Lipid mediators in bronchoalveolar lavage fluid of C57BL/6 mice 6 days after influenza A PR8 infection versus mock

C57BL/6 mice were infected with the mouse-adapted influenza A strain PR8 at a low dose (200 PFU) or given PBS. Bronchoalveolar lavage fluid was collected by washing the lungs with cold PBS. A targeted LC-MS/MS panel measured eicosanoids and related oxidized fatty acids, quantified against deuterated internal standards. These mediators come from arachidonic, linoleic, EPA and DHA through cyclooxygenase, lipoxygenase and cytochrome P450 pathways.

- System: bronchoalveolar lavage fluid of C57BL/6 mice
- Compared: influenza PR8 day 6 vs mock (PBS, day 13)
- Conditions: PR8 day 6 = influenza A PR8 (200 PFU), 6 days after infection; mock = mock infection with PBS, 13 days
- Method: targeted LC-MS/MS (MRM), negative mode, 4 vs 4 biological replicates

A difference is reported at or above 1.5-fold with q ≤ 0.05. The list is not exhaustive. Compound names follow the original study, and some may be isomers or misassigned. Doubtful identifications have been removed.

Of 65 compounds compared, 44 were higher and 2 lower in “PR8 day 6” than in “mock”.

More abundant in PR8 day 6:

| molecule | fold change | same direction in |
| --- | --- | --- |
| 5,6-EET | 21-fold | 4/4 |
| 11-HDoHE | 16-fold | 4/4 |
| Adrenic acid | 13-fold | 4/4 |
| 19,20-DiHDPA | 12-fold | 4/4 |
| 5-oxoETE | 10-fold | 4/4 |
| 18-HETE | 9.2-fold | 4/4 |
| 10-HDoHE | 8.5-fold | 4/4 |
| 16-HDoHE | 7.9-fold | 4/4 |
| LTE4 | 7.1-fold | 4/4 |
| 5-HETE | 6.4-fold | 4/4 |
| Arachidonic acid | 6.3-fold | 4/4 |
| 9,10-EpOME | 6.3-fold | 4/4 |
| 13-HDoHE | 6.2-fold | 4/4 |
| tetranor-12R-HETE | 6.1-fold | 4/4 |
| 11,12-DiHETrE | 5.6-fold | 4/4 |
| 11,12-EET | 5.3-fold | 4/4 |
| 8-HETE | 5.2-fold | 4/4 |
| 11-HETE | 5.1-fold | 4/4 |
| 14,15-EET | 5-fold | 4/4 |
| 19(20)-EpDPE | 4.9-fold | 4/4 |
| 15-HETrE | 4.6-fold | 4/4 |
| 14,15-DiHETrE | 4.5-fold | 4/4 |
| 12,13-EpOME | 4.5-fold | 4/4 |
| 13-HOTrE(gamma) | 4.5-fold | 4/4 |
| 4-HDoHE | 4.4-fold | 4/4 |
| 13,14-Dihydro-15-keto-PGE2 | 4.2-fold | 4/4 |
| 15-HETE | 4.1-fold | 4/4 |
| 12-HHTrE | 4-fold | 4/4 |
| 12-HEPE | 4-fold | 4/4 |
| 6,15-Diketo-13,14-dihydro-PGF1a | 3.9-fold | 4/4 |
| 8,9-EET | 3.9-fold | 4/4 |
| 12,13-DiHOME | 3.8-fold | 4/4 |
| 17-HDoHE | 3.8-fold | 4/4 |
| 9,10-DiHOME | 3.4-fold | 4/4 |
| 14-HDoHE | 3.2-fold | 4/4 |
| Prostaglandin F1alpha | 2.9-fold | 4/4 |
| 8,9-DiHETrE | 2.9-fold | 4/4 |
| 9-HODE | 2.8-fold | 4/4 |
| 8-HDoHE | 2.7-fold | 4/4 |
| Prostaglandin E2 | 2.4-fold | 4/4 |
| 12-HETE | 2.4-fold | 4/4 |
| 5,6-DHET | 2.3-fold | 4/4 |
| Prostaglandin F2alpha | 1.9-fold | 4/4 |
| 20-HDoHE | 1.9-fold | 4/4 |

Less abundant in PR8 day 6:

| metabolite | fold change | same direction in |
| --- | --- | --- |
| LTD4 | 12-fold | 3/3 |
| HXB3 | 2.5-fold | 4/4 |

Nearly every pathway rises together: cytochrome P450 epoxides such as the EETs, EpOMEs and 19(20)-EpDPE and their diols, lipoxygenase products of arachidonic acid and DHA (HETEs, HDoHEs), and the free precursors arachidonic and adrenic acid. This pattern fits broad release of polyunsaturated fatty acids during lung inflammation, while LTD4 is lower. Lavage fluid from infected lungs also carries leaked plasma and infiltrating immune cells, and the mock animals were sampled only at day 13.